== Metabolites in stool from healthy adult humans (negative-ion untargeted LC-MS) ==

Stool samples from healthy volunteers, collected as the control group of a study on differentiated thyroid carcinoma, were profiled by untargeted reverse-phase liquid chromatography–mass spectrometry in negative ion mode. Feces contain undigested diet, host secretions such as bile, and the products of the gut microbial community, so the profile mixes host, dietary and bacterial chemistry. Negative mode favours acidic compounds such as fatty acids, bile acids and organic acids.

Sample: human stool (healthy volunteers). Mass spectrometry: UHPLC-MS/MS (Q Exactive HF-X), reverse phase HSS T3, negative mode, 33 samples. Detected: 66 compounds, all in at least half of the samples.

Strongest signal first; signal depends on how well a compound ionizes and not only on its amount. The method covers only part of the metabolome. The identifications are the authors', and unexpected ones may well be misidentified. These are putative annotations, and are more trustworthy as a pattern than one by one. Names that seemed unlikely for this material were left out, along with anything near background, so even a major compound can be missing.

{"rank": 1, "metabolite": "LPE 18:1", "found_in": "33/33"}
{"rank": 2, "metabolite": "12-Ketodeoxycholic acid", "found_in": "33/33"}
{"rank": 3, "metabolite": "7-Ketodeoxycholic acid", "found_in": "33/33"}
{"rank": 4, "metabolite": "9,10-DiHOME", "found_in": "33/33"}
{"rank": 5, "metabolite": "LPC 18:0", "found_in": "33/33"}
{"rank": 6, "metabolite": "12alpha-Hydroxy-3-oxo-5beta-cholanoic acid", "found_in": "33/33"}
{"rank": 7, "metabolite": "9-HODE", "found_in": "33/33"}
{"rank": 8, "metabolite": "12,13-DiHOME", "found_in": "33/33"}
{"rank": 9, "metabolite": "Phenylalanine", "found_in": "33/33"}
{"rank": 10, "metabolite": "Enterolactone", "found_in": "33/33"}
{"rank": 11, "metabolite": "Ile-Val", "found_in": "33/33"}
{"rank": 12, "metabolite": "Azelaic acid", "found_in": "33/33"}
{"rank": 13, "metabolite": "Arachidonic acid", "found_in": "33/33"}
{"rank": 14, "metabolite": "Ile-Ile", "found_in": "33/33"}
{"rank": 15, "metabolite": "Glutamic acid", "found_in": "33/33"}
{"rank": 16, "metabolite": "Deoxyinosine", "found_in": "33/33"}
{"rank": 17, "metabolite": "3-(3-Hydroxyphenyl)propionic acid sulfate", "found_in": "33/33"}
{"rank": 18, "metabolite": "Tetradecanedioic acid", "found_in": "33/33"}
{"rank": 19, "metabolite": "Docosahexaenoic acid", "found_in": "33/33"}
{"rank": 20, "metabolite": "Glu-Leu", "found_in": "33/33"}
{"rank": 21, "metabolite": "9,12,13-TriHOME", "found_in": "33/33"}
{"rank": 22, "metabolite": "Phe-Ile", "found_in": "33/33"}
{"rank": 23, "metabolite": "Genistein", "found_in": "33/33"}
{"rank": 24, "metabolite": "gamma-Glu-Leu", "found_in": "33/33"}
{"rank": 25, "metabolite": "9-OxoODE", "found_in": "33/33"}
{"rank": 26, "metabolite": "N-Acetylneuraminic acid", "found_in": "33/33"}
{"rank": 27, "metabolite": "Malic acid", "found_in": "33/33"}
{"rank": 28, "metabolite": "N-Acetylglutamic acid", "found_in": "33/33"}
{"rank": 29, "metabolite": "Leu-Phe", "found_in": "33/33"}
{"rank": 30, "metabolite": "Hydroxyphenyllactic acid", "found_in": "33/33"}
{"rank": 31, "metabolite": "p-Cresol sulfate", "found_in": "31/33"}
{"rank": 32, "metabolite": "Succinic acid", "found_in": "33/33"}
{"rank": 33, "metabolite": "Uric acid", "found_in": "33/33"}
{"rank": 34, "metabolite": "Thr-Ile", "found_in": "33/33"}
{"rank": 35, "metabolite": "Caffeic acid", "found_in": "33/33"}
{"rank": 36, "metabolite": "1,7-Dimethyluric acid", "found_in": "33/33"}
{"rank": 37, "metabolite": "Enterodiol", "found_in": "33/33"}
{"rank": 38, "metabolite": "4-Pyridoxic acid", "found_in": "33/33"}
{"rank": 39, "metabolite": "Tyrosol", "found_in": "33/33"}
{"rank": 40, "metabolite": "Urolithin A", "found_in": "33/33"}
{"rank": 41, "metabolite": "Glutaric acid", "found_in": "31/33"}
{"rank": 42, "metabolite": "FA 22:5", "found_in": "32/33"}
{"rank": 43, "metabolite": "Lysine", "found_in": "33/33"}
{"rank": 44, "metabolite": "Ile-Tyr", "found_in": "32/33"}
{"rank": 45, "metabolite": "Val-Phe", "found_in": "33/33"}
{"rank": 46, "metabolite": "4-Methylcatechol", "found_in": "33/33"}
{"rank": 47, "metabolite": "Ferulic acid", "found_in": "33/33"}
{"rank": 48, "metabolite": "Methylmalonic acid", "found_in": "33/33"}
{"rank": 49, "metabolite": "CAR 4:0", "found_in": "33/33"}
{"rank": 50, "metabolite": "Indolelactic acid", "found_in": "33/33"}
{"rank": 51, "metabolite": "Valine", "found_in": "33/33"}
{"rank": 52, "metabolite": "Sinapic acid", "found_in": "33/33"}
{"rank": 53, "metabolite": "Urolithin C", "found_in": "33/33"}
{"rank": 54, "metabolite": "Imidazoleacetic acid", "found_in": "32/33"}
{"rank": 55, "metabolite": "4-Hydroxybenzaldehyde", "found_in": "33/33"}
{"rank": 56, "metabolite": "Phenylacetic acid", "found_in": "30/33"}
{"rank": 57, "metabolite": "Uracil", "found_in": "33/33"}
{"rank": 58, "metabolite": "Naringenin", "found_in": "30/33"}
{"rank": 59, "metabolite": "3-Hydroxydecanoic acid", "found_in": "29/33"}
{"rank": 60, "metabolite": "3-Hydroxyisovaleric acid", "found_in": "27/33"}
{"rank": 61, "metabolite": "GABA", "found_in": "30/33"}
{"rank": 62, "metabolite": "Pyrogallol", "found_in": "30/33"}
{"rank": 63, "metabolite": "Urocanic acid", "found_in": "31/33"}
{"rank": 64, "metabolite": "N-Acetylleucine", "found_in": "22/33"}
{"rank": 65, "metabolite": "5-Hydroxylysine", "found_in": "24/33"}
{"rank": 66, "metabolite": "Kynurenic acid", "found_in": "18/33"}

Oxidized secondary bile acids, such as 12-ketodeoxycholic and 7-ketodeoxycholic acid, rank near the top; these are made when gut bacteria modify host bile acids. Oxidized linoleic acid products (9,10-DiHOME, 12,13-DiHOME, 9-HODE) also feature prominently. Microbial metabolites of plant foods appear further down, including enterolactone, enterodiol and urolithins A and C, which bacteria form from lignans and ellagitannins.